Title: Saturating versus low light in cobalamin-replete Thalassiosira pseudonana: polar metabolites

Cultures of Thalassiosira pseudonana CCMP1335 given ample cobalamin (vitamin B12) were grown under either saturating or low light, and polar metabolites were measured by HILIC positive-mode LC-MS. Light level sets the rate of photosynthesis and growth, and with it the supply of carbon and reducing power for amino acid and osmolyte synthesis.

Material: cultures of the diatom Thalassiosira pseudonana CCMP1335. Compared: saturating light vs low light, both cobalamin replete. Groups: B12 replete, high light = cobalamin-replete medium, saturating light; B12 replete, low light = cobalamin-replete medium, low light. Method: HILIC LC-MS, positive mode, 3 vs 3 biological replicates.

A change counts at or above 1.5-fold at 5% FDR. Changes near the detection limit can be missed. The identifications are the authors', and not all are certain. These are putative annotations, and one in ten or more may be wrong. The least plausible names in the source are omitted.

Of 20 compounds compared, 7 were higher and 2 lower in “B12 replete, high light” than in “B12 replete, low light”.

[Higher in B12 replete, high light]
* Lysine: 5.1×, 3/3 agree
* Dimethylsulfoniopropionate: 3.3×, 3/3 agree
* Trigonelline: 2.6×, 3/3 agree
* Carnitine: 2.1×, 3/3 agree
* Threonine: 2.1×, 3/3 agree
* Citrulline: 1.8×, 3/3 agree
* Proline: 1.6×, 3/3 agree

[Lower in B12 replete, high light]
* N,N'-Diacetylchitobiose: 9×, 2/2 agree
* Glutamine: 1.7×, 3/3 agree

Under saturating light, lysine rises about fivefold, and the osmolytes DMSP and trigonelline are also higher, along with carnitine and threonine. N,N'-diacetylchitobiose, a chitin disaccharide, is about ninefold lower. Cells grown at different light levels may also differ in growth rate.